# Polar metabolites detected in liver of aged mice by negative-ion LC-MS/MS

Livers were collected from 18-month-old mice, some lacking the cell-cycle kinase Cdk1 in hepatocytes and some wild-type, all kept on a standard diet. Cdk1 drives entry into mitosis, and its loss in liver is known to produce a fatty liver phenotype. Tissue was extracted by the Bligh and Dyer method. The water-soluble phase was analysed by reverse-phase chromatography with tandem mass spectrometry in negative ion mode, with identities assigned by matching MS and MS/MS spectra and retention time to reference libraries.

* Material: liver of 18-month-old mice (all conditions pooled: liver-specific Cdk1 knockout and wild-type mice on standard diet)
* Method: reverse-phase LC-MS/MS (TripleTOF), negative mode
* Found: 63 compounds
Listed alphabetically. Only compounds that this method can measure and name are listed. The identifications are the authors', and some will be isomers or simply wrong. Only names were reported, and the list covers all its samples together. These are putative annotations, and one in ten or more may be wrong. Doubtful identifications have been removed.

1-Methyladenosine; 2-Phosphoglyceric acid; 3-Phosphoglyceric acid; 5'-Methylthioadenosine; 5-Hydroxytryptophan; 6-Phosphogluconic acid; Adenine; Adenosine; ADP; ADP-ribose; Alanine; AMP; Anserine; Arginine; Asparagine; Aspartic acid; Biotin; cAMP; CAR 12:0; Carnosine; CDP-choline; Corticosterone.
Creatine; Cytidine; Cytidine 2',3'-cyclic phosphate; Dimethylarginine; dTMP; Fructose 6-phosphate; Glucose; Glucose 1-phosphate; Glucose 6-phosphate; Glutamic acid; Glutamine; Glycerol 3-phosphate; GMP; Guanosine; Histidine; Homocysteine; Hydroxyproline; Hypoxanthine; Inosine; Isoleucine; Kynurenine; Lysine.
Methionine; NAD+; Ophthalmic acid; Pantothenic acid; Phenylalanine; Riboflavin; Ribose 5-phosphate; S-Adenosylhomocysteine; Serine; Threonine; Thymidine; Tryptophan; Tyrosine; UDP-glucose; UDP-glucuronic acid; UDP-N-acetylglucosamine; UMP; Uridine; Xanthine.

The names span central carbon metabolism (glucose 6-phosphate, fructose 6-phosphate, 2- and 3-phosphoglycerate, 6-phosphogluconate, ribose 5-phosphate), nucleotide sugars used for glycogen synthesis, glucuronidation and glycosylation (UDP-glucose, UDP-glucuronic acid, UDP-N-acetylglucosamine), and purine and pyrimidine nucleotides and nucleosides. Intermediates of the methionine cycle and methionine salvage, such as S-adenosylhomocysteine and 5'-methylthioadenosine, also appear. No amounts were reported, so this is a list of identifications, not a ranking, and it pools knockout and wild-type livers.